Cecal bile acids in mice kept on high-fat diet versus mice switched from chow to high-fat diet

Male C57BL/6J mice were fed a high-fat diet (D12492) for 16 weeks in total. Controls ate chow for 12 weeks and then the same high-fat diet for 4 weeks. Cecal bile acids were quantified by targeted liquid chromatography–tandem mass spectrometry.

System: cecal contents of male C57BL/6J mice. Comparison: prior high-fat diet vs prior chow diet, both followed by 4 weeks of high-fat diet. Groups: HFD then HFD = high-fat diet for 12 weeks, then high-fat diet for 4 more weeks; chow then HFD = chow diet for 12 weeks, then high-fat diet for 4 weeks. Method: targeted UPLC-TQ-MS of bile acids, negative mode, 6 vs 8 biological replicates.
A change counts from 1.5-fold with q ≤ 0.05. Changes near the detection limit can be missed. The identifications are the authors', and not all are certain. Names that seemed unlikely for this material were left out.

Of 26 compounds tested, 5 were higher and 1 lower in “HFD then HFD” than in “chow then HFD”.

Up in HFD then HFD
- Dehydrolithocholic acid  5.6x
- Hyodeoxycholic acid  4.9x
- Lithocholic acid  4x
- Deoxycholic acid  3.3x
- Hyocholic acid  3.3x

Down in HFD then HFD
- Tauro-beta-muricholic acid  5.6x

Long-term high-fat feeding goes with higher secondary bile acids: dehydrolithocholic, hyodeoxycholic, lithocholic and deoxycholic acid. Tauro-beta-muricholic acid is lower, which fits greater bacterial deconjugation.